# Ceramides and glycosphingolipids in serum of adult human never-smokers

Serum was taken from never-smoking adults aged 41 to 70, recruited as a control group in a clinical study of cigarette smoking and mild to moderate COPD, and attending after a light breakfast. Sphingolipids were measured by targeted liquid chromatography with multiple reaction monitoring, quantified against internal standards. The panel covers ceramides and their glycosylated derivatives: hexosyl- and glucosylceramides, lactosylceramides and globotriaosylceramides (Gb3). Names give the sphingoid base first and then the amide-linked fatty acid.

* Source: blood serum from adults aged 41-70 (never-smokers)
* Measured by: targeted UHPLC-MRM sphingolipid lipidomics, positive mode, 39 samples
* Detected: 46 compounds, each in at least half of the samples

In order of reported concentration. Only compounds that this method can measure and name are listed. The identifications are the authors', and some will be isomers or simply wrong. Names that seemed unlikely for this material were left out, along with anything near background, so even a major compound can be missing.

* GlcCer 18:1;O2/24:0
* LacCer 18:1;O2/16:0
* GlcCer 18:1;O2/24:1
* Cer 18:1;O2/24:0
* GlcCer 18:1;O2/22:0
* GlcCer 18:1;O2/23:0
* HexCer 18:1;O2/16:0
* Cer 18:1;O2/24:1
* Gb3 18:1;O2/16:0
* LacCer 18:1;O2/24:1
* Cer 18:1;O2/23:0
* Cer 18:1;O2/22:0
* Gb3 d18:1/24:1
* Gb3 18:1;O2/24:0
* LacCer 18:1;O2/24:0
* LacCer 18:1;O2/22:0
* GlcCer 18:1;O2/20:0
* GlcCer 18:1;O2/18:0
* Gb3 18:1;O2/22:0
* Gb3 18:1;O2/18:0
* Cer 18:1;O2/16:0
* Gb3 d18:1/23:0
* HexCer 18:1;O2/26:1
* LacCer 18:1;O2/18:0
* HexCer 18:1;O2/26:0
* Cer 18:1;O2/26:0
* Cer 18:1;O2/20:0
* LacCer 18:1;O2/23:0
* Cer 18:1;O2/26:1
* Cer 18:1;O2/18:0
* GlcCer 18:1;O2/22:1
* LacCer 18:1;O2/20:0
* Gb3 d18:1/20:0
* Gb3 d18:1/22:1
* Cer 18:0;O2/24:0
* LacCer 18:1;O2/26:1
* Gb3 18:1;O2/26:1
* Cer 18:0;O2/24:1
* Cer 18:0;O2/22:0
* Gb3 18:1;O2/26:0
* Cer 18:1;O2/22:1
* LacCer 18:1;O2/26:0
* Cer 18:0;O2/16:0
* Cer 18:1;O2/18:1
* Cer 18:0;O2/18:0
* Cer 18:0;O2/20:0

Ceramides and glucosylceramides are led by very-long-chain species carrying 22 to 24 carbon acyl chains, whereas lactosylceramide and Gb3 are each led by the palmitoyl (16:0) species. Dihydroceramides, which carry a saturated 18:0 sphingoid base, sit far below the matching ceramides with a sphingosine base.